# Indoleacrylic acid

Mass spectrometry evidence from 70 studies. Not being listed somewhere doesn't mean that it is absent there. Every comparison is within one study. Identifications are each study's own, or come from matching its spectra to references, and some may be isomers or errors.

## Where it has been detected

• blood serum (Mus musculus) | 13 studies
• blood serum (Homo sapiens) | 8 studies
• feces (Homo sapiens) | 6 studies
• blood serum (Rattus norvegicus) | 6 studies
• feces (Mus musculus) | 4 studies
• blood plasma (Mus musculus) | 4 studies
• cecal contents (Gallus gallus) | 3 studies
• blood plasma (Homo sapiens) | 3 studies
• cecal contents (Mus musculus) | 3 studies
• colon contents (Mus musculus) | 3 studies
• feces (Bos taurus) | 1 study
• blood plasma (Bos taurus) | 1 study
• rectal contents (Bos taurus) | 1 study
• blood serum (Bos taurus) | 1 study
• rectal contents (Capra hircus) | 1 study
• feces (Felis catus) | 1 study
• saliva (Homo sapiens) | 1 study
• ascending aorta (Homo sapiens) | 1 study
• feces (Manis javanica with Manis pentadactyla) | 1 study
• feces (Mus musculus with Romboutsia ilealis) | 1 study
• colon (Mus musculus) | 1 study
• intestinal contents (Mus musculus) | 1 study
• fetal serum (Mus musculus) | 1 study
• colonic contents (Ovis aries) | 1 study
• feces (Ovis aries) | 1 study
• feces (Panthera tigris altaica) | 1 study
• cecal contents (Rattus norvegicus) | 1 study
• intestinal contents (Rattus norvegicus) | 1 study
• intestinal contents (Siniperca chuatsi) | 1 study
• blood serum (Sus scrofa) | 1 study
• feces (Sus scrofa) | 1 study
• in vitro gut microbiota fermentation (microbial community with Mus musculus) | 1 study

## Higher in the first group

• ethanol-fed (alcoholic liver injury) vs control diet, both gavaged with PBS [serum of mice]: 1.9× (n=5)
• inflammatory bowel disease vs healthy controls [human feces]: 1.7× (n=43)

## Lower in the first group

• intratracheal LPS (8 h) vs saline [serum of male C57BL/6 mice]: 13× (n=5)
• calorie restriction (fasted overnight) vs ad libitum feeding (not fasted) [blood serum of 87-week-old female C57BL/6J mice]: 3.8× (n=8)
• calorie restriction in two meals (fasted overnight) vs ad libitum feeding (not fasted) [blood serum of 87-week-old female C57BL/6J mice]: 3.2× (n=8)
• 8 h time-restricted feeding (fasted overnight) vs ad libitum feeding (not fasted) [blood serum of 87-week-old female C57BL/6J mice]: 1.8× (n=7)